## Positive-mode plasma metabolite profile of Holstein dairy cows at calving versus three weeks prepartum

Multiparous Holstein cows were sampled by tail-vein blood collection about 21 days before their due date and again on the day of calving, within six hours after the first colostrum milking. Plasma metabolites were measured by untargeted hydrophilic-interaction liquid chromatography with positive-mode mass spectrometry. Around calving, cows shift abruptly into negative energy balance. They mobilize fat, and the liver faces a heavy load of fatty acids to oxidize.

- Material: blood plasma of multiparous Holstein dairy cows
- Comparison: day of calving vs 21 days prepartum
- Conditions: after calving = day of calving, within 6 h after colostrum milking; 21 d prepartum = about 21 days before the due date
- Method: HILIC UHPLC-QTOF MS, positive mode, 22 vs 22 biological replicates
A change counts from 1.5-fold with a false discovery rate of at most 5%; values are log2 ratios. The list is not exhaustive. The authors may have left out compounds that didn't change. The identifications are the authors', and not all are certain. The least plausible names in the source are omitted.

Of 27 compounds compared, 8 were higher and 9 lower in “after calving” than in “21 d prepartum”.

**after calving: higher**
Compound	Log2 fold change	Consistent replicates	q
Bilirubin	+4.6	22/22	1e-13
CAR 16:0	+1.8	21/22	6e-07
CAR 18:0	+1.8	20/22	3e-06
Oleoyl ethanolamide	+1.0	22/22	4e-07
Vitamin E	+0.9	20/22	3e-05
Pyroglutamic acid	+0.8	20/22	4e-06
Chenodeoxycholic acid	+0.7	16/22	0.007
Thymidine	+0.7	21/22	0.0004

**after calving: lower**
Compound	Log2 fold change	Consistent replicates	q
Ornithine	-1.5	22/22	3e-09
LPC 14:0	-1.4	21/22	5e-09
Glycodeoxycholic acid	-1.2	16/22	0.003
LPC 18:1	-1.1	20/22	3e-06
Nicotinamide	-1.0	19/22	7e-05
Phosphocholine	-0.8	20/22	5e-06
Kynurenine	-0.7	19/22	4e-05
Arginine	-0.7	20/22	4e-05
LPC 16:0	-0.7	20/22	4e-05

Bilirubin is much higher at calving, and long-chain acylcarnitines (CAR 16:0 and 18:0) rise, consistent with increased fatty acid oxidation. Several lysophosphatidylcholines, arginine, ornithine and kynurenine are lower. The table holds only metabolites the authors had already selected as differing. Only the prepartum samples were timed before the morning feed, so feeding state may also differ between sampling times.